== PC O-36:3 ==

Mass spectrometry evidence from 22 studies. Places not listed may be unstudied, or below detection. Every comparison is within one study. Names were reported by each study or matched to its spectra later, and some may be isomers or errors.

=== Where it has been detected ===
* blood serum (Homo sapiens): 5 studies
* blood plasma (Homo sapiens): 3 studies
* blood plasma (Macaca mulatta with Plasmodium knowlesi): 2 studies
* peripheral blood mononuclear cells (Homo sapiens): 1 study
* Huh7 cells (Homo sapiens): 1 study
* heart left ventricle (Homo sapiens): 1 study
* colorectal tumor (Homo sapiens): 1 study
* neuroblastoma PDX-derived organoid cells (Homo sapiens): 1 study
* esophageal squamous cell carcinoma cells (Homo sapiens): 1 study
* corpus callosum (Homo sapiens): 1 study
* blood plasma (Macaca fascicularis with Plasmodium knowlesi): 1 study
* bone marrow plasma (Macaca fascicularis with Plasmodium knowlesi): 1 study
* bone marrow plasma (Macaca mulatta with Plasmodium knowlesi): 1 study
* brown adipose tissue (Mus musculus): 1 study
* eye (Mus musculus): 1 study
* alveolar macrophages (Mus musculus): 1 study
* blood plasma (Rattus norvegicus): 1 study

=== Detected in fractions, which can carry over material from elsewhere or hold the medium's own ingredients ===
* bone marrow, blood plasma (Macaca mulatta with Plasmodium knowlesi): 1 study

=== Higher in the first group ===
* 6-month convalescence vs acute COVID-19 [EDTA blood plasma of adults]: 1.6x (n=117)

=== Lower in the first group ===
* acute COVID-19 (at hospital admission) vs healthy controls [EDTA blood plasma of adults]: 1.6x (n=28)
* moderate vs mild COVID-19 [serum of hospitalized COVID-19 patients]: 1.6x (n=16)